## Lipid species in erythropoietin-producing CHO DXB11 cells

These Chinese hamster ovary DXB11 cells were engineered to secrete erythropoietin, a glycoprotein hormone used as a therapeutic. DXB11 lacks dihydrofolate reductase, and producer lines are typically kept in methotrexate, a dihydrofolate reductase inhibitor that selects for cells carrying many copies of the transgene together with dhfr. Cells were grown in suspension with 8 mM glutamine and 0.19 µM methotrexate, and their lipids were quantified per number of cells by direct-infusion shotgun lipidomics.

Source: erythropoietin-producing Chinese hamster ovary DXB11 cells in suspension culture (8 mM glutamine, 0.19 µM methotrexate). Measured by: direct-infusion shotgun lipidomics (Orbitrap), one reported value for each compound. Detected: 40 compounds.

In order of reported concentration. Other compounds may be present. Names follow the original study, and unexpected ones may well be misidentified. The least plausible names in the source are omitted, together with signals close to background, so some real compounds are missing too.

  PC 16:0_18:1
  PC 18:1_18:1
  PE 18:1_18:1
  SM 18:1;O2/22:0
  SM 18:1;O2/16:0
  SM 18:1;O2/24:0
  PC 18:0_18:1
  SM 18:1;O2/24:1
  SM 18:1;O2/20:0
  PS 18:0_18:1
  PE 16:0_18:1
  PC 16:0_16:1
  PI 34:1
  PG 18:1_18:1
  PC 16:1_18:1
  PA 18:0_18:1
  PC O-34:1
  PE 16:1_18:1
  PS 18:1_18:1
  PC 16:0_16:0
  PA 18:1_18:1
  DG 18:1_18:1
  PS 16:0_18:1
  SM 18:1;O2/18:0
  PG 16:0_18:1
  PI 34:2
  DG 16:0_18:1
  SM 18:1;O2/14:0
  PI 38:2
  PI 34:0
  PA 16:0_18:1
  PE 16:0_16:1
  PA 16:0_16:0
  DG 18:0_18:1
  PI 32:1
  PG 18:0_18:1
  LPE 18:1
  PA 16:0_18:0
  LPE 16:0
  PE 16:0_16:0

Palmitoyl-oleoyl and dioleoyl phosphatidylcholine share the top rank, ahead of dioleoyl phosphatidylethanolamine. Sphingomyelins with very-long 22:0 and 24:0 chains rank above the 20:0 form. Cholesterol and cardiolipin are not measured by this shotgun approach.